Title: TG 14:0_16:0_18:3

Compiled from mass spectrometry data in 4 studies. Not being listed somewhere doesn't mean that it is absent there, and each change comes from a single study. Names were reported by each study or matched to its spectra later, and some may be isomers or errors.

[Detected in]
  wing (Bombyx mori)  1 study
  breast milk (Homo sapiens)  1 study
  blood serum (Homo sapiens)  1 study
  liver (Mus musculus)  1 study

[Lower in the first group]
  fatal vs asymptomatic COVID-19 — serum of adult COVID-19 patients without major comorbidities — 3x (n=16)